# Compounds identified by GC-MS in solvent fractions of a Clinacanthus nutans leaf ethanol extract

Dried leaves of Clinacanthus nutans, a Southeast Asian medicinal herb in the acanthus family, were extracted with ethanol. The extract was then partitioned in turn with n-hexane, dichloromethane, ethyl acetate, methanol and water. The fractions were analysed by gas chromatography–mass spectrometry, and compounds were named by matching their electron-ionization spectra to a reference library. The list covers all five fractions together.

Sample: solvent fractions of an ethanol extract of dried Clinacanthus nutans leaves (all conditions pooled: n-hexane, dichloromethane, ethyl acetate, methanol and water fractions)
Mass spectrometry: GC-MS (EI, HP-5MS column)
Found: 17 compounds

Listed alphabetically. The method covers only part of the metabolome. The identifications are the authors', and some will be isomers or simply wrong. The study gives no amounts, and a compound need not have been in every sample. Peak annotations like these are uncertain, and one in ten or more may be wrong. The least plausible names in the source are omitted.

24-Methylenecycloartanol
3,7,11,15-Tetramethyl-2-hexadecen-1-ol
alpha-Linolenic acid
alpha-Tocopherol
beta-Amyrin
Campesterol
gamma-Sitosterol
Hentriacontane
Heptacosane
Loliolide
Lupeol
Myristic acid
Neophytadiene
Oleic acid
Palmitic acid
Stearic acid
Stigmasterol

The names are typical of the volatile and lipophilic part of green leaves. They include chlorophyll-derived diterpenoids (neophytadiene and a phytol-type alcohol), plant sterols and triterpenes such as stigmasterol, campesterol, lupeol and beta-amyrin, long-chain alkanes from leaf wax, and alpha-tocopherol. Loliolide, a carotenoid breakdown product, is also listed.